**Untargeted metabolites in fasting serum of 70-year-old women from a Swedish community cohort**

Fasting morning serum was collected from women aged 70 taking part in a population-based study of vascular ageing in Uppsala, Sweden. Metabolites were extracted with methanol and profiled by reversed-phase liquid chromatography coupled to time-of-flight mass spectrometry in positive ion mode. Because the method is untargeted, each compound's signal depends on how well it ionizes as well as on how much is present.

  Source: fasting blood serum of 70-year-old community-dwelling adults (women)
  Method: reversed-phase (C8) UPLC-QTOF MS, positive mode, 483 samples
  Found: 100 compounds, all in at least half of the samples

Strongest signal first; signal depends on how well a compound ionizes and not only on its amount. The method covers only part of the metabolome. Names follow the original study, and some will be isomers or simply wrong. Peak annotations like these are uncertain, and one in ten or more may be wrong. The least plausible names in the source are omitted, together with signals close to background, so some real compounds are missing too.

LPC 16:0; PC 34:2 or PE 37:2; LPC 18:2; PC 36:3 or PE 39:3; PC 18:1_18:1; PC 16:0_18:1; LPC 18:0; PC 18:2_18:2; LPC 18:1; PC 36:5; PC 16:0_22:6; LPC 20:4; PC 38:4; PC 38:5 or PE 41:5; PC 38:3; PC 34:3; CerPE 37:2 or SM 34:2; LPC 20:3.
PC 32:1; SM 18:1;O2/16:0; PC 40:5; LPC 16:1; CerPE 35:1 or SM 32:1; PC 36:1; 6-Hydroxy-5-cholestanol or Cholesterol; SM 18:1;O2/18:1; PC 35:2 or PE 38:2; PC 16:1_16:1; Carnitine; CerPE 35:2 or SM 32:2; Caffeine; LPC 22:5; SM 40:2; Paraxanthine or Theophylline; LPC 18:3; Betaine.
CAR 2:0; Leucine or Norleucine; PC 34:4; PC 38:7; Biliverdin; Piperine; LPC O-18:1 or LPC P-18:0; Stachydrine; LPE 20:4; LPE 18:2; CAR 18:1; PC 36:6; PC 35:4 or PE 38:4; Phenylalanine; LPC 20:1; SM 41:2; LPE 18:0; LPC 20:2.
LPE 16:0; CAR 16:0; LPC 22:4; LPE 18:1; CerPE 33:1 or SM 30:1; SM 18:2;O2/18:1; Bilirubin; Proline; CAR 18:2; Choline; Uric acid; SM 18:1;O2/18:0; Asp-Phe; LPC O-18:0; LPE P-18:0; Creatinine; Cortisol; PC 34:5 or PE 37:5.
11beta-Hydroxyandrostenedione; CAR 10:0; LPC 20:0; PC 16:0_16:0; CAR 14:1; Creatine; Tyrosine or o-Tyrosine; Indole-3-propionic acid; Indole-3-acetic acid; MG 18:0; 3-Pyridylacetic acid or Trigonelline; CAR 12:0; CAR 8:0; gamma-Glu-Leu; 7-Ketocholesterol; DG 18:0_18:2; Indolelactic acid; Chenodeoxycholic acid.
Corticosterone; Salicylic acid or Aspirin; Pantothenic acid; CAR 9:0; SM 18:0;O2/24:1; beta-Muricholic acid; Sphingosine; Dodecanedioic acid; Acetaminophen; Urobilinogen or Urobilin.

Choline-containing phospholipids dominate the top of the ranking: lysophosphatidylcholines such as LPC 16:0 and LPC 18:2, diacyl phosphatidylcholines and sphingomyelins. This reflects their strong response in positive-mode electrospray and is not a direct measure of concentration. Several compounds come from diet or medication rather than endogenous metabolism, including caffeine and its demethylated product, piperine from black pepper, stachydrine, an aspartame-derived dipeptide and acetaminophen.